Title: Shoot lipid levels across wild-type, ire1a ire1b and complemented Arabidopsis seedlings with and without tunicamycin

Four Arabidopsis genotypes were grown in vitro for 14 days on medium with DMSO or tunicamycin, and their shoots were profiled by lipidomics. The genotypes were wild-type Col-0, an ire1a ire1b double mutant, and that mutant complemented with either IRE1A or IRE1B. Tunicamycin blocks N-glycosylation in the endoplasmic reticulum and causes ER stress. The IRE1 kinase-RNases sense this stress and activate part of the unfolded protein response.

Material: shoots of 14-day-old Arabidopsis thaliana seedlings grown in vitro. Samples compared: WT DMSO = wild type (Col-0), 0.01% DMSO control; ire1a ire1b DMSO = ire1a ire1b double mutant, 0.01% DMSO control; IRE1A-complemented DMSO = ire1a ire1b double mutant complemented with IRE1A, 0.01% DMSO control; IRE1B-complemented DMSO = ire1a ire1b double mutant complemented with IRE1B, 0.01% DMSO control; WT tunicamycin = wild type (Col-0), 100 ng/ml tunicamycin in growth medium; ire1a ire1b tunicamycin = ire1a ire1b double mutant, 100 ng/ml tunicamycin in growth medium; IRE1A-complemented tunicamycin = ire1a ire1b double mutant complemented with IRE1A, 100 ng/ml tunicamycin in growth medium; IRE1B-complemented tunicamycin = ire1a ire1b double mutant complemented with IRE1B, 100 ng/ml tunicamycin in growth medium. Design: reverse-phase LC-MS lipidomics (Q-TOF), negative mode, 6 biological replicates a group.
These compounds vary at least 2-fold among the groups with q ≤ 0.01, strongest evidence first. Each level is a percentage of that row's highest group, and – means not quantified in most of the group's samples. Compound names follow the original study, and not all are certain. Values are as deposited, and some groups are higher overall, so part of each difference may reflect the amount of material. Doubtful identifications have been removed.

Metabolite,WT DMSO,ire1a ire1b DMSO,IRE1A-complemented DMSO,IRE1B-complemented DMSO,WT tunicamycin,ire1a ire1b tunicamycin,IRE1A-complemented tunicamycin,IRE1B-complemented tunicamycin
PG 16:0_18:1,28,34,17,26,66,100,63,33
PG 16:0_16:0,22,36,12,22,55,100,57,22
MGDG 18:3_18:3;O2,30,22,42,40,69,64,100,70
PG 16:0_18:2,51,47,12,43,79,100,68,26
Cer 18:1;O3/26:0;O,21,30,18,27,52,100,51,41
PE 18:2_18:2,41,36,25,35,65,100,59,40
PE 16:0_18:3,41,33,28,32,100,98,67,40
PE 18:2_18:3,39,39,26,29,84,100,70,36
PE 16:0_18:2,43,34,31,33,100,93,68,38
PC 16:3_18:3,100,88,94,83,59,42,71,66
PG 16:1_18:1,57,60,31,50,92,100,73,49
PE 18:0_18:2,48,42,31,33,94,100,71,33
DGDG 18:0_18:3,67,31,58,43,100,84,87,56
Docosyl caffeate,100,79,100,66,47,60,35,33
PE 18:2_11:0;O,43,28,30,36,65,100,59,50
PG 16:0_16:1,48,50,32,46,85,100,66,42
PE 16:0_11:0;O,42,25,30,37,69,100,61,47
PE 18:3_11:0;O,48,27,27,37,66,100,64,60
PC 18:2_18:2;O,26,48,30,41,27,90,100,50
PE 18:0_18:3,45,45,35,30,49,100,62,58
PE 18:3_18:3,43,43,31,39,62,100,64,53
PC 18:3_18:2;O,49,61,46,56,46,100,100,81

Most of the variable species are PE and PG. They are higher in tunicamycin-treated wild-type, double-mutant and IRE1A-complemented shoots and usually peak in the double mutant; in IRE1B-complemented shoots they change little with tunicamycin. PC 16:3_18:3 and docosyl caffeate show the opposite trend and are highest in the DMSO groups.